Title: Lys-Pro

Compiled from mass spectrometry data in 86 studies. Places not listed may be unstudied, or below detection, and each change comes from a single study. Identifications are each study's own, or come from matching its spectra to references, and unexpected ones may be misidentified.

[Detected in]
feces (Mus musculus); 19 studies
feces (Homo sapiens); 17 studies
cecal contents (Mus musculus); 3 studies
liver (Eleutheronema tetradactylum); 2 studies
intestinal contents (Larimichthys crocea); 2 studies
blood serum (Mus musculus); 2 studies
colon (Mus musculus); 2 studies
colon contents (Mus musculus); 2 studies
liver (Mus musculus); 2 studies
cultured cells (Staphylococcus aureus); 2 studies
intestinal contents (Acrossocheilus fasciatus); 1 study
salivary gland (Aedes aegypti); 1 study
coelomic fluid (Azumapecten farreri); 1 study
whole larva (Bombyx mori); 1 study
jejunal contents (Bos taurus); 1 study
rumen fluid (Bos taurus); 1 study
seed (Chenopodium quinoa); 1 study
hindgut (Cyprinus carpio); 1 study
hindgut (Cyprinus carpio with Aeromonas hydrophila); 1 study
intestinal contents (Cyprinus carpio); 1 study
larva (Danio rerio); 1 study
gut (Eisenia fetida); 1 study
intestine (Eleutheronema tetradactylum); 1 study
cecal contents (Gallus gallus); 1 study
cecum (Gallus gallus); 1 study
myometrium (Homo sapiens); 1 study
HK-2 cells (Homo sapiens); 1 study
stomach (Homo sapiens); 1 study
diabetic foot ulcer (Homo sapiens with Staphylococcus aureus); 1 study
colon (Homo sapiens); 1 study
left atrial appendage (Homo sapiens); 1 study
seminal plasma (Homo sapiens); 1 study
uterine fluid (Homo sapiens); 1 study
feces (Mus musculus with Romboutsia ilealis); 1 study
feces (Mus musculus with Rhizopus microsporus); 1 study
hepatocellular carcinoma (Mus musculus); 1 study
intestine (Mus musculus); 1 study
intestinal contents (Mus musculus); 1 study
gut contents (Mus musculus); 1 study
stomach (Mus musculus); 1 study
bone marrow-derived macrophages (Mus musculus); 1 study
longissimus dorsi muscle (Oryctolagus cuniculus); 1 study
rumen fluid (Ovis aries); 1 study
feces (Ovis aries); 1 study
hemolymph (Plagiodera versicolora); 1 study
feces (Rattus norvegicus); 1 study
midgut (Sesamia inferens); 1 study
pasture forage (microbial community); 1 study

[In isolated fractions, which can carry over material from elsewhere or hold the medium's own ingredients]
cell suspension culture, soluble fraction (Arabidopsis thaliana); 1 study
cultured cells, culture medium (Rhizopus microsporus); 1 study
cultured cells, extracellular vesicles (Shewanella oneidensis); 1 study
cultured cells, culture medium (Streptomyces sp. HU2014); 1 study

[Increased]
culture supernatants of vaginal bacteria; co-culture with Lactobacillus crispatus vs Gardnerella vaginalis alone: 5.3-fold (n=3)
culture supernatants of vaginal bacteria; co-culture with Prevotella bivia vs Gardnerella vaginalis alone: 2.3-fold (n=3)
Staphylococcus aureus Newman cells grown 12 h in TSB; citZ deletion vs none, both in citB transposon mutant: 2.6-fold (n=6)
hemolymph of third-instar Plagiodera versicolora larvae; Rosenbergiella nectarea mono-colonization vs germ-free: 1.6-fold (n=3)
seminal plasma of men; gonadotropin-treated idiopathic hypogonadotropic hypogonadism vs healthy: 1.8-fold (n=13)

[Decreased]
feces of mice; DSS-induced colitis vs healthy: 3.9-fold (n=9)
feces of male C57BL/6J mice; cefaclor exposure vs no antibiotic: 1.6-fold (n=10)
feces of adults; functional constipation vs healthy: 2.3-fold (n=21)